# Cholesterol

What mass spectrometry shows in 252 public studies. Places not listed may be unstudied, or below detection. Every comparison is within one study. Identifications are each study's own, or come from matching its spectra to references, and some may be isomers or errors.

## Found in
* blood serum (Homo sapiens): 25 studies
* blood plasma (Homo sapiens): 23 studies
* blood serum (Mus musculus): 15 studies
* feces (Homo sapiens): 14 studies
* feces (Mus musculus): 9 studies
* blood serum (Rattus norvegicus): 9 studies
* liver (Mus musculus): 7 studies
* blood plasma (Mus musculus): 6 studies
* brain (Mus musculus): 6 studies
* cecal contents (Mus musculus): 5 studies
* intestinal contents (Mus musculus): 4 studies
* hippocampus (Mus musculus): 3 studies
* kidney (Mus musculus): 3 studies
* heart (Mus musculus): 3 studies
* blood serum (Sus scrofa): 3 studies
* milk (Bos taurus): 2 studies
* sputum (Homo sapiens): 2 studies
* breast milk (Homo sapiens): 2 studies
* intestinal contents (Larimichthys crocea): 2 studies
* colon contents (Mus musculus): 2 studies
* gastrocnemius muscle (Mus musculus): 2 studies
* immortalized bone marrow-derived macrophages (Mus musculus): 2 studies
* quadriceps muscle (Mus musculus): 2 studies
* embryonic fibroblasts (Mus musculus): 2 studies
* blood serum (Ovis aries): 2 studies
* liver (Sus scrofa): 2 studies
* salivary gland (Aedes aegypti): 1 study
* cultured cells (Alexandrium sp.): 1 study
* skin (Anas platyrhynchos): 1 study
* liver (Aquarana catesbeiana): 1 study
* root (Arabidopsis thaliana): 1 study
* midgut (Bombyx mori): 1 study
* lung (Bos grunniens): 1 study
* sperm (Bos javanicus): 1 study
* blood serum (Bos taurus): 1 study
* feces (Bos taurus): 1 study
* rectal contents (Bos taurus): 1 study
* mammary gland (Bos taurus): 1 study
* blood plasma (Canis lupus familiaris): 1 study
* blood plasma (Capra hircus): 1 study
* semen (Capra hircus): 1 study
* skin (Capra hircus): 1 study
* rectal contents (Capra hircus): 1 study
* feces (Cervus elaphus): 1 study
* cultured cells (Chaetoceros sp.): 1 study
* CHO-K1 GS cells (Cricetulus griseus): 1 study
* CHO-K1 cells (Cricetulus griseus): 1 study
* CHO-S cells (Cricetulus griseus): 1 study
* CHO DG44 cells (Cricetulus griseus): 1 study
* CHO-DXB11 cells (Cricetulus griseus): 1 study
* larva (Danio rerio): 1 study
* larva (Danio rerio with Streptococcus pneumoniae): 1 study
* cultured cells (Ditylum sp.): 1 study
* blood plasma (Equus caballus): 1 study
* feces (Felis catus): 1 study
* HEK293 cells (Homo sapiens): 1 study
* MT-4 cells (Homo sapiens): 1 study
* HEK293T cells (Homo sapiens): 1 study
* vagina (Homo sapiens): 1 study
* colostrum (Homo sapiens): 1 study
* breast cancer cell lines (Homo sapiens): 1 study
* stomach (Homo sapiens): 1 study
* diabetic foot ulcer (Homo sapiens with Staphylococcus aureus): 1 study
* AGS cells (Homo sapiens): 1 study
* NCI-H460 cells (Homo sapiens): 1 study
* HEC-1-B cells (Homo sapiens): 1 study
* CD14+ monocytes (Homo sapiens): 1 study
* seminal plasma (Homo sapiens): 1 study
* platelets (Homo sapiens): 1 study
* N/TERT-1 cells (Homo sapiens): 1 study
* A549 cells (Homo sapiens): 1 study
* A549 cells (Homo sapiens with Alphainfluenzavirus influenzae): 1 study
* biliary organoids (Homo sapiens): 1 study
* podocytes (Homo sapiens): 1 study
* bronchial epithelial lining fluid (Homo sapiens): 1 study
* nasal lavage fluid (Homo sapiens): 1 study
* Ramos cells (Homo sapiens): 1 study
* saliva (Homo sapiens): 1 study
* B cells (Homo sapiens): 1 study
* B cells (Homo sapiens with Human gammaherpesvirus 4): 1 study
* PC-3M cells (Homo sapiens): 1 study
* lung (Homo sapiens): 1 study
* blood plasma (Homo sapiens with Plasmodium falciparum): 1 study
* skin (Homo sapiens): 1 study
* patient-derived xenograft tumor (Homo sapiens with Mus musculus): 1 study
* breast tumor (Homo sapiens): 1 study
* meconium (Homo sapiens): 1 study
* leukocytes (Homo sapiens): 1 study
* oropharynx (Homo sapiens): 1 study
* meningioma (Homo sapiens): 1 study
* SCC13 cells (Homo sapiens): 1 study
* semen (Homo sapiens): 1 study
* MCF-7 cells (Homo sapiens): 1 study
* MDA-MB-231 cells (Homo sapiens): 1 study
* HSC-3 cells (Homo sapiens): 1 study
* liver (Homo sapiens): 1 study
* glioblastoma xenograft (Homo sapiens with Mus musculus): 1 study
* umbilical vein endothelial cells (Homo sapiens): 1 study
* nasal mucus (Homo sapiens): 1 study
* neuroepithelial stem cells (Homo sapiens): 1 study
* Jurkat cells (Homo sapiens): 1 study
* MOLT-16 cells (Homo sapiens): 1 study
* regulatory T cells (Homo sapiens): 1 study
* ascending aorta (Homo sapiens): 1 study
* OVCAR-8 cells (Homo sapiens): 1 study
* follicular fluid (Homo sapiens): 1 study
* pancreas (Homo sapiens): 1 study
* Panc 10.05 cells (Homo sapiens): 1 study
* synovial fluid (Homo sapiens): 1 study
* ISE6 cells (Ixodes scapularis): 1 study
* ISE6 cells (Ixodes scapularis with Anaplasma phagocytophilum): 1 study
* ISE6 cells (Ixodes scapularis with Borrelia burgdorferi): 1 study
* ISE6 cells (Ixodes scapularis with Rickettsia buchneri): 1 study
* hepatopancreas (Macrobrachium nipponense): 1 study
* hepatopancreas (Macrobrachium rosenbergii): 1 study
* duodenal contents (Mus musculus): 1 study
* jejunal contents (Mus musculus): 1 study
* ileal contents (Mus musculus): 1 study
* feces (Mus musculus with Romboutsia ilealis): 1 study
* enthesis interstitial fluid (Mus musculus): 1 study
* hematopoietic stem cells (Mus musculus): 1 study
* tumor-associated macrophages (Mus musculus): 1 study
* group 2 innate lymphoid cells (Mus musculus): 1 study
* hepatocellular carcinoma (Mus musculus): 1 study
* skin wound (Mus musculus): 1 study
* 4T1 tumor (Mus musculus): 1 study
* skin (Mus musculus): 1 study
* tear fluid (Mus musculus): 1 study
* MSIE cells (Mus musculus): 1 study
* MC3T3-E1 cells (Mus musculus): 1 study
* mammary epithelial organoids (Mus musculus): 1 study
* liver tumor (Mus musculus): 1 study
* subcutaneous adipose tissue (Mus musculus): 1 study
* lung (Mus musculus): 1 study
* intestinal contents (Mus musculus with Escherichia coli): 1 study
* inner ear (Mus musculus): 1 study
* lens fiber cells (Mus musculus): 1 study
* epididymal white adipose tissue (Mus musculus): 1 study
* skeletal muscle (Mus musculus): 1 study
* visceral white adipose tissue (Mus musculus): 1 study
* anterior cortex (Mus musculus): 1 study
* cerebellum (Mus musculus): 1 study
* cerebral nuclei (Mus musculus): 1 study
* diencephalon (Mus musculus): 1 study
* medulla oblongata (Mus musculus): 1 study
* midbrain (Mus musculus): 1 study
* olfactory bulb (Mus musculus): 1 study
* pons (Mus musculus): 1 study
* posterior cortex (Mus musculus): 1 study
* embryonic stem cells (Mus musculus): 1 study
* prostate (Mus musculus): 1 study
* placenta (Mus musculus): 1 study
* fetal serum (Mus musculus): 1 study
* cerebral cortex (Mus musculus): 1 study
* brown adipose tissue (Mus musculus): 1 study
* RAW264.7 cells (Mus musculus): 1 study
* induced renal tubular epithelial cells (Mus musculus): 1 study
* mIMCD-3 cells (Mus musculus): 1 study
* retina (Mus musculus): 1 study
* striatum (Mus musculus): 1 study
* spleen (Mus musculus): 1 study
* spleen (Mus musculus with Vibrio parahaemolyticus): 1 study
* bone marrow-derived macrophages (Mus musculus): 1 study
* abdominal aorta (Oryctolagus cuniculus): 1 study
* feces (Panthera tigris altaica): 1 study
* hepatopancreas (Penaeus vannamei): 1 study
* blood plasma (Rattus norvegicus): 1 study
* cecal content (Rattus norvegicus): 1 study
* kidney (Rattus norvegicus): 1 study
* liver (Rattus norvegicus): 1 study
* intestinal contents (Salmo salar): 1 study
* tuber (Solanum tuberosum): 1 study
* embryo (Strongylocentrotus purpuratus): 1 study
* Sertoli cells (Sus scrofa): 1 study
* colon contents (Sus scrofa): 1 study
* backfat (Sus scrofa): 1 study
* feces (Sus scrofa): 1 study
* heart (Sus scrofa): 1 study
* immature Sertoli cells (Sus scrofa): 1 study
* larva (Thitarodes xiaojinensis with Ophiocordyceps sinensis): 1 study
* supragingival dental plaque (microbial community with Homo sapiens): 1 study

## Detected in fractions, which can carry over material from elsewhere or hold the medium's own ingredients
* End1/E6E7 cells, culture medium (Homo sapiens with Gardnerella vaginalis): 1 study
* adipocytes, culture medium (Homo sapiens): 1 study
* bone marrow-derived macrophages, culture medium (Mus musculus): 1 study

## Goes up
* blood serum of male mice on a 60% high-fat diet; ApcMin/+ vs wild type, both on a high-fat diet: 1.9x (n=6)
* fasting blood serum from adults; diabetic kidney disease vs controls: 2.9x (n=8)
* cecal content of 7-week-old female C57BL/6 mice; Envigo (hyperparasitemia-susceptible) vs Jackson (resistant) vendor mice: 1.5x (n=6)
* duodenal contents of male C57BL/6 mice; 30% alcohol (8 weeks) vs no alcohol: 5.4x (n=6)
* feces of male C57BL/6 mice on a standard diet; Romboutsia ilealis gavage vs PBS gavage (2 weeks): 1.7x (n=5)
* feces of male C57BL/6 mice; doxorubicin (5 mg/kg weekly, 5 weeks) vs saline: 1.8x (n=8)
* hepatopancreas of Pacific white shrimp (Penaeus vannamei); hemocyanin RNAi knockdown vs EGFP dsRNA control: 2x (n=10)
* intestinal contents of male C57BL/6J mice; 24 h fasting vs ad libitum feeding: 8.9x (n=5)

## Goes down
* surgically resected human ascending aorta tissue; thoracic aortic aneurysm vs non-diseased aorta: 1.5x (n=21)
* backfat of finishing pigs; 30% DDGS diet vs control diet: 1.6x (n=6)
* human blood serum; traumatic intracerebral hemorrhage vs controls: 2.8x (n=10)
* flash-frozen stool of human infants admitted to neonatal intensive care; second vs first sampling time point (about 3 weeks later): 3x (n=16)
* 3D organoids grown from primary mammary epithelial cells of TetO-cMYC/TetO-Neu/MMTV-rtTA mice; tumor (oncogenes induced) vs normal (never induced): 1.7x (n=13)

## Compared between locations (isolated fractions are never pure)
* Mus musculus; colonic vs duodenal contents, control mice: 2.2x higher (n=6)
* Mus musculus; induced renal tubular epithelial cells vs the embryonic fibroblasts they were reprogrammed from, both untreated: 2.4x lower (n=3)